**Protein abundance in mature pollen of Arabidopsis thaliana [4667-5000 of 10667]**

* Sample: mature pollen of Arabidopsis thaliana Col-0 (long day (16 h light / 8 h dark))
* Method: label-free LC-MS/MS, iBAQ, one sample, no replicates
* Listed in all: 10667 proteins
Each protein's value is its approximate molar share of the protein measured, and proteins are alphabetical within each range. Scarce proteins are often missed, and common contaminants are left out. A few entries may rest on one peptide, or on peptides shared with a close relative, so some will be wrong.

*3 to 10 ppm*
* 4-coumarate--CoA ligase 4 (4CL4)
* Allantoate deiminase (AAH)
* Iron-sulfur cluster assembly SufBD family protein ABCI8, chloroplastic (ABCI8)
* Accelerated cell death 11 (ACD11)
* Protein AE7 (AE7)
* ADP-ribosylation factor GTPase-activating protein AGD3 (AGD3)
* Agamous-like MADS-box protein AGL18 (AGL18)
* Agamous-like MADS-box protein AGL66 (AGL66)
* Probable phospholipid-transporting ATPase 7 (ALA7)
* Aldehyde dehydrogenase family 2 member C4 (ALDH2C4)
* DNA N(6)-methyladenine demethylase ALKBH1C (ALKBH1C)
* E3 ubiquitin-protein ligase APD2 (APD2)
* Aspartyl protease family protein 2 (APF2)
* Auxin response factor 9 (ARF9)
* Actin-related protein 7 (ARP7)
* Actin-related protein 2/3 complex subunit 1A (ARPC1A)
* Shaggy-related protein kinase theta (ASK8)
* Propionyl-CoA carboxylase (At1g01770)
* Uncharacterized protein At1g01930 (At1g01930)
* Calcium-dependent lipid-binding (CaLB domain) family protein (At1g07310)
* Pre-mRNA-processing factor 17 (At1g10580)
* Late embryogenesis abundant protein LEA-2 subgroup domain-containing protein (At1g13050)
* Pinin/SDK/MemA protein domain-containing protein (At1g15200)
* Uncharacterized membrane protein At1g16860 (At1g16860)
* (thale cress) hypothetical protein (At1g19170)
* Uncharacterized protein At1g20670 (At1g20670)
* Caveolin-1 protein (At1g20890)
* (thale cress) hypothetical protein (At1g24610)
* GYF domain-containing protein (At1g27430)
* At1g30130 (At1g30130)
* Probable polyamine transporter At1g31830 (At1g31830)
* BOS complex subunit TMEM147 (At1g47640)
* RING-type E3 ubiquitin transferase (At1g52780)
* AT1G55530
* Phosphoglycerate mutase-like protein 2 (At1g58280)
* Ribosomal RNA-processing protein 43 (At1g60080)
* Probable aldo-keto reductase 3 (At1g60690)
* At1g62305 (At1g62305)
* At1g71070/F23N20_6 (At1g71070)
* Translation initiation factor eIF2B subunit alpha (At1g72340)
* (R)-mandelonitrile lyase-like (At1g73050)
* Cytosolic IMP-GMP specific 5-nucleotidase, putative (At1g75210)
* Carboxyvinyl-carboxyphosphonate phosphorylmutase, chloroplastic (At1g77060)
* Probable plastidic glucose transporter 3 (At1g79820)
* (thale cress) hypothetical protein (At2g02910)
* Heat shock protein HSP20/alpha crystallin family (At2g03020)
* Putative ankyrin (At2g03430)
* Suppressor SRP40-like protein (At2g03630)
* TLDc domain-containing protein (At2g05590)
* Uncharacterized protein At2g11000 (At2g11000)
* Calcium-dependent phosphotriesterase superfamily protein (At2g16760)
* Ribosomal RNA-processing protein 40 (At2g25355)
* Zinc finger FYVE domain protein (At2g25730)
* Sulfite exporter TauE/SafE family protein 3 (At2g25737)
* Polyketide cyclase/dehydrase and lipid transport superfamily protein (At2g25770)
* (thale cress) hypothetical protein (At2g27260)
* Uncharacterized protein At2g35450 (At2g35450)
* AT2G35830 protein (At2g35830)
* Sulfite exporter TauE/SafE family protein 4 (At2g36630)
* Translin family protein (At2g37020)
* Acyl-CoA-binding domain protein (At2g37195)
* Putative WD-40 repeat protein (At2g37670)
* (thale cress) hypothetical protein (At2g39170)
* PQ-loop repeat family protein / transmembrane family protein (At2g41050)
* Peptide chain release factor 1, mitochondrial (At2g47020)
* Sugar transporter ERD6-like 7 (At2g48020)
* (thale cress) hypothetical protein (At3g01010)
* AT3g03330/T21P5_25 (At3g03330)
* Pseudouridine synthase family protein (At3g04820)
* AT3G07170 protein (At3g07170)
* Myb-like domain-containing protein (At3g07565)
* Probable glycosyltransferase At3g07620 (At3g07620)
* Flocculation protein (DUF1296) (At3g07660)
* DUF538 family protein (At3g08890)
* AT3G11850
* (thale cress) hypothetical protein (At3g12410)
* YTH domain-containing family protein (At3g13060)
* Uncharacterized protein At3g13224 (At3g13224)
* Probable protein phosphatase 2C 40 (At3g16560)
* dCTP pyrophosphatase 1 (At3g25400)
* Transducin family protein / WD-40 repeat family protein (At3g33530)
* WAT1-related protein At3g45870 (At3g45870)
* Malectin-like domain-containing protein (At3g46270)
* Uncharacterized protein At3g49310 (At3g49310)
* Metal-dependent protein hydrolase (At3g49320)
* Pre-mRNA-splicing factor (At3g49601)
* AP-3 complex subunit sigma (At3g50860)
* Transcription initiation factor IIF, beta subunit (At3g52270)
* AT3G52500
* Protein YIP (At3g52760)
* Thioredoxin-like 3-3 (At3g53220)
* Uncharacterized protein At3g53490 (At3g53490)
* Ataxin-3 homolog (At3g54130)
* SREBP regulating gene protein (At3g59390)
* Phosphoglycerate mutase family protein (At3g60440)
* non-specific serine/threonine protein kinase (At4g01330)
* (thale cress) hypothetical protein (At4g07990)
* Putative transcription elongation factor SPT5 homolog 1 (At4g08350)
* Uncharacterized protein AT4g11800 (At4g11800)
* AT4G17140
* AT4G17420
* DeSI-like protein At4g17486 (At4g17486)
* Uncharacterized protein At4g17790 (At4g17790)
* Transcription initiation factor IIE subunit beta (At4g20330)
* Ubiquitin C-terminal hydrolases superfamily protein (At4g22285)
* Calcineurin-like metallo-phosphoesterase superfamily protein (At4g23000)
* AT4G24370
* Snurportin-1 (At4g24880)
* Uncharacterized protein (At4g25315)
* Elongation factor P (EF-P) family protein (At4g26310)
* glucan endo-1,3-beta-D-glucosidase (At4g26830)
* Aspartate--tRNA ligase, chloroplastic/mitochondrial (At4g33760)
* Protein misato homolog 1 (At4g37190)
* At4g38020 (At4g38020)
* Spatacsin carboxy-terminus protein (At4g39420)
* AT5G05480
* Transmembrane CLPTM1 family protein (At5g08500)
* (thale cress) hypothetical protein (At5g09570)
* Regulator of chromosome condensation (RCC1) family protein (At5g11580)
* Thioredoxin superfamily protein (At5g11640)
* Probable magnesium transporter NIPA9 (At5g11960)
* Uncharacterized protein (At5g12240)
* AT5g13210/T31B5_30 (At5g13210)
* tRNA (guanine(26)-N(2))-dimethyltransferase 1 (At5g15810)
* AT5G17270
* Uncharacterized protein At5g22120 (At5g22120)
* AT5G23890 protein (At5g23890)
* Uncharacterized protein (At5g28740)
* AT5G43680
* Uncharacterized protein (At5g47330)
* AT5G54100
* (thale cress) hypothetical protein (At5g54170)
* Rab-GAP TBC domain-containing protein (At5g54780)
* Probable ADP,ATP carrier protein At5g56450 (At5g56450)
* PDZ domain-containing protein (At5g57950)
* Probable histone H2A.7 (At5g59870)
* Ubiquitin carboxyl-terminal hydrolase-related protein (At5g61940)
* C2H2-type domain-containing protein (At5g61950)
* (thale cress) hypothetical protein (At5g63280)
* Probable protein phosphatase 2C 80 (At5g66720)
* ATG8-interacting protein 1 (ATI1)
* Probable GTP-binding protein OBGM, mitochondrial (ATOBGM)
* AUGMIN subunit 4 (AUG4)
* Pyrophosphate-energized membrane proton pump 3 (AVPL2)
* Serine/threonine protein phosphatase 2A 57 kDa regulatory subunit B' alpha isoform (B'ALPHA)
* Serine/threonine protein phosphatase 2A 57 kDa regulatory subunit B' beta isoform (B'BETA)
* Serine/threonine protein phosphatase 2A 59 kDa regulatory subunit B' eta isoform (B'ETA)
* bZIP transcription factor 30 (BZIP30)
* Probable CCR4-associated factor 1 homolog 7 (CAF1-7)
* Calmodulin-binding transcription activator 2 (CAMTA2)
* Phosphatidate cytidylyltransferase 3 (CDS3)
* Polyadenylate-binding protein-interacting protein 3 (CID3)
* CBL-interacting serine/threonine-protein kinase 19 (CIPK19)
* CBL-interacting serine/threonine-protein kinase 23 (CIPK23)
* Probable choline kinase 1 (CK1)
* Casein kinase II subunit beta-2 (CKB2)
* Casein kinase 1-like protein 1 (CKL1)
* Cyclin-dependent kinases regulatory subunit 2 (CKS2)
* Clathrin light chain 2 (CLC2)
* ATP-dependent Clp protease proteolytic subunit-related protein 3, chloroplastic (CLPR3)
* ATP-dependent Clp protease proteolytic subunit-related protein 4, chloroplastic (CLPR4)
* Chorismate mutase 3, chloroplastic (CM3)
* Probable cyclic nucleotide-gated ion channel 6 (CNGC6)
* Calcium-dependent protein kinase 16 (CPK16)
* Calcium-dependent protein kinase 33 (CPK33)
* Cleavage and polyadenylation specificity factor subunit 2 (CPSF100)
* Protein COP1 SUPPRESSOR 2 (CSU2)
* Cullin-2 (CUL2)
* Probable carboxylesterase 11 (CXE11)
* Putative cyclin-D7-1 (CYCD7-1)
* Sterol 14-demethylase (CYP51G1)
* Peptidyl-prolyl cis-trans isomerase CYP59 (CYP59)
* Cytochrome P450 71B26 (CYP71B26)
* D-2-hydroxyglutarate dehydrogenase, mitochondrial (D2HGDH)
* Remorin (DBP)
* FHA domain-containing protein DDL (DDL)
* Protease Do-like 5, chloroplastic (DEGP5)
* AP-3 complex subunit delta (DELTA-ADR)
* SART-1 family protein DOT2 (DOT2)
* Sphingosine-1-phosphate lyase (DPL1)
* DNA damage-repair/toleration protein DRT102 (DRT102)
* Dual specificity protein phosphatase 1B (DSPTP1B)
* DUF724 domain-containing protein 1 (DUF1)
* Deoxyuridine 5'-triphosphate nucleotidohydrolase (DUT)
* Pyruvate dehydrogenase E1 component subunit beta-3, chloroplastic (E1-BETA-2)
* Protein ENDOPLASMIC RETICULUM-ARRESTED PEN3 (EAP3)
* Palmitoyl-acyl carrier protein thioesterase, chloroplastic (FATB)
* Farnesylcysteine lyase (FCLY)
* Dehydrogenase/reductase SDR family member FEY (FEY)
* Frataxin, mitochondrial (FH)
* Formin-like protein 3 (FH3)
* FKBP12-interacting protein of 37 kDa (FIP37)
* Bifunctional protein FolD 1, mitochondrial (FOLD1)
* Protein FRIABLE 1 (FRB1)
* Flowering time control protein FY (FY)
* Probable galacturonosyltransferase 14 (GAUT14)
* Golgin candidate 3 (GC3)
* Small ribosomal subunit protein mS75 (GCD1)
* Beta-glucuronosyltransferase GlcAT14A (GLCAT14A)
* ARF guanine-nucleotide exchange factor GNOM (GN)
* Phospholipid hydroperoxide glutathione peroxidase 1, chloroplastic (GPX1)
* Probable xyloglucan galactosyltransferase GT14 (GT14)
* Elongator complex protein 3 (HAG3)
* Zinc finger BED domain-containing protein DAYSLEEPER (HAT)
* Biotin--protein ligase 1, chloroplastic (HCS1)
* Putative cadmium/zinc-transporting ATPase HMA4 (HMA4)
* High mobility group B protein 7 (HMGB7)
* Hsp70-Hsp90 organizing protein 3 (HOP3)
* Hydroxyproline O-galactosyltransferase HPGT2 (HPGT2)
* Hydroxyproline O-galactosyltransferase HPGT1 (HPTG1)
* 15.7 kDa heat shock protein, peroxisomal (HSP15.7)
* Shikimate O-hydroxycinnamoyltransferase (HST)
* Probable isoprenylcysteine alpha-carbonyl methylesterase ICMEL1 (ICMEL1)
* Importin subunit alpha-3 (IMPA3)
* Iron-sulfur protein required for NADH dehydrogenase, mitochondrial (INDH)
* Alkaline/neutral invertase A, mitochondrial (INVA)
* Type I inositol polyphosphate 5-phosphatase 5 (IP5P5)
* Transcriptional elongation regulator MINIYO (IYO)
* Protein KAKU4 (KAKU4)
* K(+) efflux antiporter 4 (KEA4)
* Phospholipase A(1) LCAT3 (LCAT3)
* Long chain base biosynthesis protein 2b (LCB2b)
* Sphingoid long-chain bases kinase 1 (LCBK1)
* Octanoyltransferase LIP2, mitochondrial (LIP2)
* U4/U6 small nuclear ribonucleoprotein PRP4-like protein (LIS)
* Lysophospholipid acyltransferase LPEAT2 (LPEAT2)
* Mediator of RNA polymerase II transcription subunit 25 (MED25)
* Methylesterase 18 (MES18)
* Folate synthesis bifunctional protein, mitochondrial (MitHPPK/DHPS)
* Mitogen-activated protein kinase kinase 4 (MKK4)
* Protein MEI2-like 4 (ML4)
* Multiple organellar RNA editing factor 8, chloroplastic/mitochondrial (MORF8)
* Protein MRG1 (MRG1)
* Magnesium transporter MRS2-2 (MRS2-2)
* Membrane steroid-binding protein 2 (MSBP2)
* NEDD8-specific protease 1 (NEDP1)
* NDR1/HIN1-like protein 2 (NHL2)
* Sodium/hydrogen exchanger 2 (NHX2)
* DNA-directed RNA polymerases II, IV and V subunit 10 (NRPB10)
* Nudix hydrolase 13, mitochondrial (NUDT13)
* Nudix hydrolase 20, chloroplastic (NUDT20)
* O-fucosyltransferase 35 (OFUT35)
* O-fucosyltransferase 5 (OFUT5)
* Outer envelope protein 64, mitochondrial (OM64)
* Isoleucine--tRNA ligase, chloroplastic/mitochondrial (OVA2)
* Tryptophan--tRNA ligase, chloroplastic/mitochondrial (OVA4)
* Mitochondrial inner membrane protein OXA1-like (OXA1L)
* Probable prolyl 4-hydroxylase 7 (P4H7)
* Protein S-acyltransferase 10 (PAT10)
* Pyruvate decarboxylase 4 (PDC4)
* Peroxidase 52 (PER52)
* Peroxisome biogenesis protein 16 (PEX16)
* Peroxisomal ATPase PEX6 (PEX6)
* Prefoldin subunit 1 (PFD1)
* Pyrophosphate--fructose 6-phosphate 1-phosphotransferase subunit beta 2 (PFP-BETA2)
* Phytochrome B (PHYB)
* Phytolongin Phyl2.1 (PHYL2.1)
* CDP-diacylglycerol--inositol 3-phosphatidyltransferase 1 (PIS1)
* PsbP domain-containing protein 5, chloroplastic (PPD5)
* PsbP-like protein 1, chloroplastic (PPL1)
* PRA1 family protein E (PRA1E)
* Proline transporter 1 (PROT1)
* E3 ubiquitin-protein ligase PRT1 (PRT1)
* PTI1-like tyrosine-protein kinase 1 (PTI11)
* Phosphoribosylglycinamide formyltransferase, chloroplastic (PUR3)
* Plant UBX domain-containing protein 7 (PUX7)
* Ras-related protein RABA2a (RABA2A)
* Rab GTPase-activating protein 22 (RABGAP22)
* RAF-like serine/threonine-protein kinase 24 (RAF24)
* Protein RALF-like 11 (RALFL11)
* Regulatory-associated protein of TOR 1 (RAPTOR1)
* Chaperonin-like RbcX protein 2, chloroplastic (RBCX2)
* Protein RBL (RBL)
* Polyadenylate-binding protein RBP47C' (RBP47C')
* Probable cysteine protease RDL4 (RDL4)
* DEAD-box ATP-dependent RNA helicase 14 (RH14)
* Large ribosomal subunit protein uL11z (RPL12A)
* 26S proteasome non-ATPase regulatory subunit 12 homolog B (RPN5B)
* Small ribosomal subunit protein uS10m (RPS10)
* Protein RETARDED ROOT GROWTH-LIKE (RRL)
* Exosome complex component RRP4 homolog (RRP4)
* Reticulon-like protein B11 (RTNLB11)
* RCC1 domain-containing protein RUG3, mitochondrial (RUG3)
* Phosphoinositide phosphatase SAC3 (SAC3)
* SAE1B-2
* SUMO-activating enzyme subunit 2 (SAE2)
* Serine/arginine-rich splicing factor SC35 (SC35)
* Phosphatidylinositol/phosphatidylcholine transfer protein SFH11 (SFH11)
* protein SLOW GREEN 1, chloroplastic (SG1)
* Serine/threonine-protein kinase 1 (SIK1)
* Small nuclear ribonucleoprotein SmD3a (SMD3A)
* Cyclin-dependent protein kinase inhibitor SMR3 (SMR3)
* Cycloartenol-C-24-methyltransferase (SMT1)
* Suppressor of mec-8 and unc-52 protein homolog 1 (SMU1)
* Sphingosine kinase 1 (SPHK1)
* Serine/arginine-rich splicing factor SR45 (SR45)
* Starch synthase 2, chloroplastic/amyloplastic (SS2)
* Sugar transport protein 7 (STP7)
* Thiosulfate sulfurtransferase 18 (STR18)
* SUN domain-containing protein 5 (SUN5)
* Asparagine--tRNA ligase, chloroplastic/mitochondrial (SYNO)
* Synaptotagmin-4 (SYT4)
* Protein trichome berefringence-like 7 (TBL7)
* Tetraspanin-13 (TET13)
* Transcription elongation factor TFIIS (TFIIS)
* Mitochondrial import inner membrane translocase subunit TIM14-1 (TIM14-1)
* Receptor-like kinase TMK3 (TMK3)
* Serine/threonine-protein phosphatase PP1 isozyme 5 (TOPP5)
* Serine/threonine-protein kinase TOR (TOR)
* Protein TRANSPARENT TESTA GLABRA 1 (TTG1)
* Triphosphate tunnel metalloenzyme 3 (TTM3)
* Splicing factor U2af small subunit B (U2AF35B)
* Splicing factor U2af large subunit B (U2AF65B)
* UBP1-associated protein 2A (UBA2A)
* Ubiquitin-conjugating enzyme 15 (UBC15)
* Oligouridylate-binding protein 1B (UBP1B)
* Ubiquitin carboxyl-terminal hydrolase 9 (UBP9)
* UDP-galactose transporter 1 (UDP-GALT1)
* UDP-N-acetylglucosamine transporter UGNT1 (UGNT1)
* Flavonol 3-O-glucosyltransferase (UGT78D2)
* Sterol 3-beta-glucosyltransferase UGT80A2 (UGT80A2)
* Sterol 3-beta-glucosyltransferase UGT80B1 (UGT80B1)
* UDP-glycosyltransferase 91A1 (UGT91A1)
* E3 ubiquitin-protein ligase UPL1 (UPL1)
* E3 ubiquitin-protein ligase UPL3 (UPL3)
* Vesicle-associated membrane protein 722 (VAMP722)
* Vacuolar protein sorting-associated protein 36 (VPS36)
* Vacuolar-sorting receptor 4 (VSR4)
* Vesicle transport v-SNARE 13 (VTI13)
* Single-stranded DNA-binding protein WHY3, chloroplastic (WHY3)
* Probable serine/threonine-protein kinase WNK7 (WNK7)
* Myosin-6 (XI-2)
* 5'-3' exoribonuclease 4 (XRN4)
* Probable xyloglucan 6-xylosyltransferase 3 (XXT3)